Metabolites in Sphingomonas paucimobilis-conditioned LB broth versus fresh LB (HILIC, negative ion mode)

Sphingomonas paucimobilis, a Gram-negative environmental bacterium, was found inside non-small cell lung tumours, where, contrary to the usual view of tumour bacteria as promoting spread, a metabolite associated with it suppressed lymph node metastasis. To find metabolites it releases, the bacterium was grown in LB broth and its cell-free culture supernatant was compared with uninoculated LB. LB is made from a casein digest (tryptone) and yeast extract, so it is rich in amino acids, short peptides and nucleotides that bacteria can take up or modify.

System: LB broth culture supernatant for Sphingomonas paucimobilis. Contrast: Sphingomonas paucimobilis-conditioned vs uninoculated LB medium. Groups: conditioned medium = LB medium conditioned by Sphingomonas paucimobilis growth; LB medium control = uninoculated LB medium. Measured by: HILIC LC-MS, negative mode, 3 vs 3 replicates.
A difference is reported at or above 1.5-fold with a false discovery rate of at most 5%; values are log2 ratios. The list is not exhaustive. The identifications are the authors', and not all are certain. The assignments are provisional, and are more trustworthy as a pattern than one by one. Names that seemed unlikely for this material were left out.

Of 110 compounds compared, 34 were higher and 33 lower in “conditioned medium” than in “LB medium control”.

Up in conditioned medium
• Glutamine — +5.0, 3/3 agree, q=1e-05
• Gly-Pro — +4.1, 3/3 agree, q=1e-06
• Aconitic acid — +3.6, 3/3 agree, q=0.0003
• Pro-Tyr — +3.4, 3/3 agree, q=4e-06
• Glycerol 3-phosphate — +2.5, 3/3 agree, q=0.0002
• Pseudouridine — +2.3, 3/3 agree, q=0.0003
• Glu-His — +2.2, 3/3 agree, q=0.0007
• His-Pro — +2.2, 3/3 agree, q=0.005
• Tyr-Pro — +2.1, 3/3 agree, q=3e-05
• 4-Hydroxybenzoic acid — +1.9, 3/3 agree, q=5e-05
• 2-Oxoglutaric acid — +1.5, 3/3 agree, q=0.03
• Cysteine — +1.4, 3/3 agree, q=0.0005
• Indolelactic acid — +1.4, 3/3 agree, q=0.001
• Tyr-Asp — +1.3, 3/3 agree, q=0.02
• Adenine — +1.2, 3/3 agree, q=5e-05
• Ser-Arg — +1.2, 3/3 agree, q=0.02
• Alanine — +1.1, 3/3 agree, q=0.03
• Ala-Pro — +1.1, 3/3 agree, q=0.005
• Uracil — +1.1, 3/3 agree, q=0.0001
• Dihydroorotic acid — +1.0, 3/3 agree, q=0.02
• Glu-Pro — +1.0, 3/3 agree, q=0.007
• Gln-Tyr — +1.0, 3/3 agree, q=0.03
• Citrulline — +0.9, 3/3 agree, q=0.02
• Thymidine — +0.9, 3/3 agree, q=0.002
• N-Acetylornithine — +0.8, 3/3 agree, q=0.02
• Creatinine — +0.8, 3/3 agree, q=0.002
• Trp-Pro — +0.8, 3/3 agree, q=0.01
• Xanthine — +0.7, 3/3 agree, q=0.002
• Lys-Glu — +0.7, 3/3 agree, q=0.003
• Hydroxyphenyllactic acid — +0.7, 3/3 agree, q=0.004
• Fructose — +0.7, 3/3 agree, q=0.01
• Thr-Asp — +0.6, 3/3 agree, q=0.03
• 2'-Deoxyinosine — +0.6, 3/3 agree, q=0.01

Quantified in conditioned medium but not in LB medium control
• Deoxyadenosine — 3/3 replicates

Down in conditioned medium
• Ile-Phe — -5.6, 3/3 agree, q=5e-06
• Leu-Tyr — -5.6, 3/3 agree, q=5e-06
• UMP — -5.2, 3/3 agree, q=2e-05
• Trp-Leu — -5.1, 3/3 agree, q=2e-06
• Phe-Tyr — -4.9, 3/3 agree, q=1e-05
• Gln-Ile — -4.8, 3/3 agree, q=3e-05
• Val-Met — -4.5, 3/3 agree, q=1e-05
• Uridine — -4.4, 3/3 agree, q=2e-06
• Met-Val — -4.1, 3/3 agree, q=9e-06
• Ala-Leu — -4.0, 3/3 agree, q=2e-06
• Met-Trp — -3.5, 3/3 agree, q=5e-05
• dCMP — -3.5, 3/3 agree, q=0.0002
• Succinic acid — -3.4, 3/3 agree, q=0.0002
• Val-Gly — -3.0, 3/3 agree, q=6e-05
• Tyr-Trp — -2.8, 3/3 agree, q=8e-05
• Trp-Met — -2.8, 3/3 agree, q=3e-05
• Val-Val — -2.6, 3/3 agree, q=2e-05
• His-Ile — -2.3, 3/3 agree, q=8e-05
• Lactic acid — -2.3, 3/3 agree, q=0.0002
• Leu-Gly — -2.3, 3/3 agree, q=0.0002
• Tyr-Lys — -2.1, 3/3 agree, q=0.0001
• Phe-Arg — -1.9, 3/3 agree, q=0.01
• Gly-Trp — -1.8, 3/3 agree, q=0.02
• Deoxycytidine — -1.7, 3/3 agree, q=0.002
• Leu-Thr — -1.7, 3/3 agree, q=9e-05
• Thr-Lys — -1.5, 3/3 agree, q=0.002
• Fumaric acid — -1.2, 3/3 agree, q=0.01
• Glucose 1-phosphate — -0.9, 3/3 agree, q=0.004
• Gln-Thr — -0.9, 3/3 agree, q=0.02
• Cystine — -0.9, 3/3 agree, q=0.005
• Ribulose 5-phosphate — -0.8, 3/3 agree, q=0.007
• 3-Methyl-2-oxobutanoic acid — -0.8, 3/3 agree, q=0.02

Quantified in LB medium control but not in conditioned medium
• Ile-Arg — 3/3 replicates

Many dipeptides with hydrophobic or aromatic residues, such as Ile-Phe, Leu-Tyr and Trp-Leu, drop sharply, as do uridine, UMP and dCMP, which fits bacteria drawing on the peptides and nucleotides of the broth. By contrast, several proline-containing dipeptides (Gly-Pro, Pro-Tyr, His-Pro, Tyr-Pro, Ala-Pro, Glu-Pro) are higher after growth; bonds next to proline resist many peptidases. Names come from an untargeted library match and some are tentative.